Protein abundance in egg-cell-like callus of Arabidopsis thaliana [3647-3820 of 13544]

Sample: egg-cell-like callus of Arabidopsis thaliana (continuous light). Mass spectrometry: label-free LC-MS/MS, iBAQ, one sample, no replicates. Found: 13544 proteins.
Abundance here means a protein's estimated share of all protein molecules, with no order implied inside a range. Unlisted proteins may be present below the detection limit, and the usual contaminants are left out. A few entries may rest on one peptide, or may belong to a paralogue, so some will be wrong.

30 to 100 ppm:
gene	description
ACLA-1	ATP-citrate synthase alpha chain protein 1
AGD12	ADP-ribosylation factor GTPase-activating protein AGD12
AGD7	ADP-ribosylation factor GTPase-activating protein AGD7
AHL14	AT-hook motif nuclear-localized protein 14
AIR9	187-kDa microtubule-associated protein AIR9
AL2	PHD finger protein ALFIN-LIKE 2
ALIS3	ALA-interacting subunit 3
APUM5	Pumilio homolog 5
ASHR2	Histone-lysine N-methyltransferase ASHR2
At1g04430	Probable methyltransferase PMT8
At1g05270	(thale cress) hypothetical protein
At1g06070	BZIP domain-containing protein
At1g06960	U2 small nuclear ribonucleoprotein B'' 2
At1g07470	Uncharacterized protein
At1g07990	Uncharacterized protein At1g07990
At1g08220	AT1G08220-like protein
AT1G15420	
At1g21350	At1g21350
At1g21440	At1g21440
At1g21850	Sks8
At1g23280	Protein MAK16 homolog
At1g27150	T7N9.21
At1g31850	Probable methyltransferase PMT20
At1g36730	Probable eukaryotic translation initiation factor 5-1
At1g48170	Proteasome assembly chaperone
At1g48950	Uncharacterized protein
At1g51560	CREG-like beta-barrel domain-containing protein
At1g54220	Dihydrolipoyllysine-residue acetyltransferase component 3 of pyruvate dehydrogenase complex, mitochondrial
At1g66080	Uncharacterized protein
At1g67600	Acid phosphatase/vanadium-dependent haloperoxidase-related protein
At1g68300	(thale cress) hypothetical protein
At1g68680	At1g68680
At1g70190	F20P5.9 protein
At1g72340	Translation initiation factor eIF2B subunit alpha
At2g01790	MATH domain and coiled-coil domain-containing protein At2g01790
At2g14825	UBP-type domain-containing protein
At2g23370	Cyclin delta-3
At2g24580	Probable sarcosine oxidase
At2g26730	Probable inactive receptor kinase At2g26730
At2g27500	Glucan endo-1,3-beta-glucosidase 14
At2g34310	Uncharacterized protein
At2g43540	At2g43540
At2g45260	Myosin-4 protein (DUF641)
At2g45330	2'-phosphotransferase
At2g46230	At2g46230/T3F17.12
At3g03040	F-box protein At3g03040
At3g03150	(thale cress) hypothetical protein
At3g06410	Zinc finger CCCH domain-containing protein 34
At3g08680	Probable inactive receptor kinase At3g08680
At3g08960	ARM repeat superfamily protein
At3g18270	Dipeptide epimerase
At3g19120	AT3g19120/MVI11_3
At3g19240	Dem protein
At3g21600	Senescence/dehydration-associated protein-like protein
At3g24570	Peroxisomal membrane 22 kDa (Mpv17/PMP22) family protein
At3g28720	(thale cress) hypothetical protein
At3g47120	Zinc finger CCCH domain-containing protein 42
AT3G49990	
At3g51270	Serine/threonine-protein kinase RIO2
At3g53650	Histone H2B.8
At3g57940	RNA cytidine acetyltransferase 2
AT3G62860	
At4g04180	P-loop containing nucleoside triphosphate hydrolases superfamily protein
At4g04940	Transducin family protein / WD-40 repeat family protein
At4g13400	Uncharacterized protein AT4g13400
At4g18070	AT4G18070 protein
At4g18905	Transducin/WD40 repeat-like superfamily protein
At4g26965	NADH dehydrogenase [ubiquinone] 1 alpha subcomplex subunit 12
At5g04710	aspartyl aminopeptidase
At5g08420	KRR1 small subunit processome component
At5g09270	(thale cress) hypothetical protein
At5g11680	Classical AGP protein
At5g13360	Auxin-responsive GH3 family protein
At5g17060	ADP-ribosylation factor
At5g40080	Uncharacterized protein
At5g51130	Probable RNA methyltransferase At5g51130
At5g60460	Protein transport protein Sec61 subunit beta
AT5G63040	
At5g64680	Mediator-associated protein 2
ATG18A	Autophagy-related protein 18a
ATTI6	Defensin-like protein 197
BRCC36A	
CAMTA3	Calmodulin-binding transcription activator 3
CAS1	Cycloartenol synthase
CDI	Protein CDI
CINV1	Alkaline/neutral invertase CINV1
CIPK26	CBL-interacting serine/threonine-protein kinase 26
CLPS3	Protein CLP1 homolog
CMT3	DNA (cytosine-5)-methyltransferase CMT3
COG2	Conserved oligomeric Golgi complex subunit 2
COR47	Dehydrin COR47
COX11	Cytochrome c oxidase assembly protein COX11, mitochondrial
CYCT1-5	Cyclin-T1-5
DEK1	DEK domain-containing chromatin-associated protein 1
DSPTP1B	Dual specificity protein phosphatase 1B
E1-BETA-2	Pyruvate dehydrogenase E1 component subunit beta-3, chloroplastic
EML3	Protein EMSY-LIKE 3
EXPA3	Expansin-A3
FAB2	Stearoyl-[acyl-carrier-protein] 9-desaturase 7, chloroplastic
FHY3	Protein FAR-RED ELONGATED HYPOCOTYL 3
FTSH2	ATP-dependent zinc metalloprotease FTSH 2, chloroplastic
GAUT13	Probable galacturonosyltransferase 13
GC5	Golgin candidate 5
GFAT1	Glutamine--fructose-6-phosphate aminotransferase [isomerizing] 1
GGPPS1	Heterodimeric geranylgeranyl pyrophosphate synthase large subunit 1, chloroplastic
GGR	Heterodimeric geranylgeranyl pyrophosphate synthase small subunit, chloroplastic
GRV2	DnaJ homolog subfamily C GRV2
GSTU8	Glutathione S-transferase U8
GT-3B	Trihelix transcription factor GT-3b
HGL1	
HISN6A	
HLP	Large ribosomal subunit protein uL14mz
HPD	4-hydroxyphenylpyruvate dioxygenase
HST1	Protein HASTY 1
HXK2	Hexokinase-2
HY2	Phytochromobilin:ferredoxin oxidoreductase, chloroplastic
INVA	Alkaline/neutral invertase A, mitochondrial
IPK	Isopentenyl phosphate kinase
KOC1	Protein KINASE OF THE OUTER CHLOROPLAST MEMBRANE 1
LA2	La protein 2
LARP6A	La-related protein 6A
LCB1	Long chain base biosynthesis protein 1
LPAT1	1-acyl-sn-glycerol-3-phosphate acyltransferase LPAT1, chloroplastic
LSM1A	Sm-like protein LSM1A
MBF1A	Multiprotein-bridging factor 1a
MFP1	MAR-binding filament-like protein 1
MPP10	M phase phosphoprotein 10
NIA1	Nitrate reductase [NADH] 1
NOB1	RNA-binding NOB1-like protein
NUP133	Nuclear pore complex protein NUP133
NUP214	Nuclear pore complex protein NUP214
NUP50B	Nuclear pore complex protein NUP50B
NUP93B	Nuclear pore complex protein NUP93B
OVA2	Isoleucine--tRNA ligase, chloroplastic/mitochondrial
PAD2	Proteasome subunit alpha type-7-B
PAP1	Probable plastid-lipid-associated protein 1, chloroplastic
PAP17	Purple acid phosphatase 17
PBL1	Probable serine/threonine-protein kinase PBL1
PDIL1-3	Protein disulfide isomerase-like 1-3
PMEI4	Pectinesterase inhibitor 4
POLA3	
PP2AB1	Serine/threonine protein phosphatase 2A 55 kDa regulatory subunit B alpha isoform
PRA1D	PRA1 family protein D
PROC1	Pyrroline-5-carboxylate reductase
PSD	Exportin-T
PUX4	Plant UBX domain-containing protein 4
PVA13	Vesicle-associated protein 1-3
PVA21	Vesicle-associated protein 2-1
PYM	Partner of Y14 and mago
QUA3	Probable pectin methyltransferase QUA3
RABA5A	Ras-related protein RABA5a
RABC2A	Ras-related protein RABC2a
RBOHD	Respiratory burst oxidase homolog protein D
RD21C	Probable cysteine protease RD21C
RER1B	Protein RER1B
RH3	DEAD-box ATP-dependent RNA helicase 3, chloroplastic
RMD5	Protein RMD5 homolog
rps18	Small ribosomal subunit protein bS18c
SDN3	Small RNA degrading nuclease 3
SMC4	Structural maintenance of chromosomes protein 4
SNX2B	Sorting nexin 2B
SOT18	Cytosolic sulfotransferase 18
SOUL-1	
SPS1	Sucrose-phosphate synthase 1
STKL2	Transcription factor STKL2
SYP122	Syntaxin-122
SYP61	Syntaxin-61
THO6	THO complex subunit 6
TOL4	TOM1-like protein 4
TPR1	Topless-related protein 1
TUBG2	Tubulin gamma-2 chain
UGNT1	UDP-N-acetylglucosamine transporter UGNT1
VPS33	Vacuolar protein-sorting-associated protein 33 homolog
VPS35A	Vacuolar protein sorting-associated protein 35A